Biliverdin

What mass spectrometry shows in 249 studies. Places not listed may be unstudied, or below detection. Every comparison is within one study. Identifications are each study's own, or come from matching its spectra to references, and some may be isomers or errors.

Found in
blood plasma (Homo sapiens)	37 studies
blood serum (Homo sapiens)	34 studies
blood serum (Mus musculus)	32 studies
feces (Mus musculus)	23 studies
feces (Homo sapiens)	16 studies
liver (Mus musculus)	7 studies
blood plasma (Mus musculus)	7 studies
blood serum (Rattus norvegicus)	7 studies
cecal contents (Mus musculus)	6 studies
colon contents (Mus musculus)	5 studies
blood plasma (Bos taurus)	4 studies
feces (Bos taurus)	3 studies
blood serum (Sus scrofa)	3 studies
breast milk (Homo sapiens)	2 studies
cultured cells (Microcystis aeruginosa)	2 studies
intestinal contents (Mus musculus)	2 studies
colon (Mus musculus)	2 studies
brain (Mus musculus)	2 studies
liver (Oncorhynchus mykiss)	2 studies
blood serum (Ovis aries)	2 studies
blood plasma (Rattus norvegicus)	2 studies
liver (Rattus norvegicus)	2 studies
jejunal contents (Anas platyrhynchos)	1 study
skin (Anas platyrhynchos)	1 study
liver (Aquarana catesbeiana)	1 study
midgut (Bombyx mori)	1 study
liver (Bos grunniens)	1 study
jejunum (Bos grunniens)	1 study
jejunum (Bos grunniens with Escherichia coli)	1 study
jejunum (Bos grunniens with Escherichia coli with Pediococcus pentosaceus)	1 study
milk (Bos taurus)	1 study
blood serum (Bos taurus)	1 study
ovary (Canis lupus familiaris)	1 study
blood plasma (Canis lupus familiaris)	1 study
blood plasma (Capra hircus)	1 study
blood serum (Capra hircus)	1 study
ovary (Capra hircus)	1 study
feces (Cervus elaphus)	1 study
antler tip mesenchyme (Cervus nippon)	1 study
intestinal contents (Cyprinus carpio)	1 study
hindgut (Cyprinus carpio)	1 study
hindgut (Cyprinus carpio with Aeromonas hydrophila)	1 study
feces (Felis catus)	1 study
lung (Gallus gallus)	1 study
lung (Gallus gallus with Avian orthoavulavirus 1)	1 study
blood plasma (Gallus gallus)	1 study
cecal contents (Gallus gallus)	1 study
cecum (Gallus gallus)	1 study
jejunal contents (Gallus gallus)	1 study
feces (Gallus gallus)	1 study
subcutaneous adipose tissue (Gallus gallus domesticus)	1 study
colorectal tumor (Homo sapiens)	1 study
seminal plasma (Homo sapiens)	1 study
blood (Homo sapiens)	1 study
dried blood spot (Homo sapiens)	1 study
diabetic foot ulcer (Homo sapiens with Staphylococcus aureus)	1 study
kidney (Homo sapiens)	1 study
skin (Homo sapiens)	1 study
patient-derived xenograft tumor (Homo sapiens with Mus musculus)	1 study
breast tumor (Homo sapiens)	1 study
meconium (Homo sapiens)	1 study
uterine fluid (Homo sapiens)	1 study
glioblastoma xenograft (Homo sapiens with Mus musculus)	1 study
colorectum (Homo sapiens)	1 study
pancreas (Homo sapiens)	1 study
anterior insular cortex (Macaca fascicularis)	1 study
parietal cortex (Macaca fascicularis)	1 study
primary visual cortex (Macaca fascicularis)	1 study
intestinal contents (Micropterus salmoides)	1 study
duodenal contents (Mus musculus)	1 study
jejunal contents (Mus musculus)	1 study
ileal contents (Mus musculus)	1 study
oral squamous cell carcinoma (Mus musculus)	1 study
femur (Mus musculus)	1 study
heart left ventricle (Mus musculus)	1 study
hepatocellular carcinoma (Mus musculus)	1 study
jejunum (Mus musculus)	1 study
feces (Mus musculus with Limosilactobacillus fermentum)	1 study
feces (Mus musculus with Saccharomyces boulardii)	1 study
gastrocnemius muscle (Mus musculus)	1 study
lung (Mus musculus)	1 study
intestinal contents (Mus musculus with Escherichia coli)	1 study
skeletal muscle (Mus musculus)	1 study
visceral white adipose tissue (Mus musculus)	1 study
placenta (Mus musculus)	1 study
fetal serum (Mus musculus)	1 study
quadriceps muscle (Mus musculus)	1 study
striatum (Mus musculus)	1 study
blood serum (Oreochromis niloticus)	1 study
abdominal aorta (Oryctolagus cuniculus)	1 study
blood plasma (Ovis aries)	1 study
feces (Panthera tigris altaica)	1 study
feces (Rattus norvegicus)	1 study
lung (Rattus norvegicus)	1 study
intestinal contents (Rattus norvegicus)	1 study
trigeminal nucleus caudalis (Rattus norvegicus)	1 study
cecal contents (Rattus norvegicus)	1 study
feces (Rhinolophus ferrumequinum)	1 study
intestine (Seriola dumerili)	1 study
cecal content (Sus scrofa)	1 study
colon contents (Sus scrofa)	1 study
placenta (Sus scrofa)	1 study

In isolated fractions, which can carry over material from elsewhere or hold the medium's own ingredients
duodenum, mucus (Camelus bactrianus)	1 study
jejunum, mucus (Camelus bactrianus)	1 study

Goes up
high-fat high-fructose diet vs basal diet (10 weeks) — blood plasma of male Sprague-Dawley rats — 2.1× (n=6)
gefitinib vs untreated, in NSCLC model — serum of mice — 1.9× (n=8)
broad-spectrum antibiotics vs untreated, both uninfected — blood serum of female C57BL/6 mice — 1.6× (n=6)
30% alcohol (8 weeks) vs no alcohol — duodenal contents of male C57BL/6 mice — 3.4× (n=6)
ccRCC tumour vs adjacent normal kidney — surgically resected human kidney tissue from clear cell renal cell carcinoma patients — 4.4× (n=11)
long-term P. acidilactici YH-15 vs none, both on high-fat diet — liver of rats — 42× (n=3)
acute wound edge day 7 vs unwounded skin — skin biopsies from the lower leg of older human adults — 2.7× (n=13)
acute wound edge day 7 vs day 1 — skin biopsies from the lower leg of older human adults — 3.9× (n=13)

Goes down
benign hepatic lesions vs healthy donors — human blood plasma — 1.8× (n=35)
transplant recipients without GvHD (day 90) vs healthy sibling donors — EDTA blood plasma of adults — 1.8× (n=31)
co-housed with pet store mice (4 weeks) vs specific pathogen-free, BALB/c — blood serum of BALB/c mice — 3.4× (n=6)
NSCLC model vs control — serum of mice — 1.5× (n=8)
intratracheal LPS (8 h) vs saline — serum of male C57BL/6 mice — 5.2× (n=5)
high-fat diet vs control diet, both Hi-MYC — blood serum of 24-week-old FVB mice — 1.6× (n=6)
heifers vs growing heifers, both under normal conditions — blood serum of Holstein dairy cattle — 2× (n=6)
DSS-induced colitis vs healthy control — colon tissue of male C57BL/6 mice — 2.7× (n=6)
Lactobacillus rhamnosus GG vs untreated, NSCLC model — feces of mice — 3.5× (n=3)
alimentary small cell lymphoma vs healthy — feces of pet cats — 3.3× (n=11)
antibiotic treatment vs untreated — feces of female C57BL/6J mice — 2.4× (n=8)
myocardial ischemia-reperfusion (infarct border zone) vs sham — left ventricular myocardium of male C57BL/6J mice — 1.8× (n=8)
cholecystectomy vs sham operation (6 weeks after surgery) — jejunum of C57BL/6 mice — 5.4× (n=8)
yogurt (fermented) vs non-fermented milk — lyophilized dairy products made from cow's milk — quantified only in milk (n=5)
2 months old vs newborn — ovaries of female Jining Gray goats — 1.9× (n=5)
embryonic day 21 vs embryonic day 15 — skin of female Yulin black duck embryos — 1.6× (n=6)
embryonic day 27 vs embryonic day 21 — skin of female Yulin black duck embryos — 2.2× (n=6)

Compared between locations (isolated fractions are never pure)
colonic vs duodenal contents, control mice — Mus musculus — 2.5× higher (n=6)
ileal vs duodenal Peyer's patches — Camelus bactrianus mucus — 43× lower (n=6)